Title: 1,3,7-Trimethyluric acid

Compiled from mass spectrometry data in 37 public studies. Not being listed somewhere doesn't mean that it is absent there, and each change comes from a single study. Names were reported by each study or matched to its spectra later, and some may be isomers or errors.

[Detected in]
• blood plasma (Homo sapiens)  11 studies
• feces (Homo sapiens)  9 studies
• blood serum (Homo sapiens)  8 studies
• urine (Homo sapiens)  7 studies
• tea infusion (Camellia sinensis)  1 study
• leaf (Camellia sinensis)  1 study
• colostrum (Homo sapiens)  1 study

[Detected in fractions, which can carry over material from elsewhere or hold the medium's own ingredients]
• urine, extracellular vesicles (Homo sapiens)  1 study

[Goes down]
• human blood serum; liver cirrhosis vs healthy: 11x (n=26)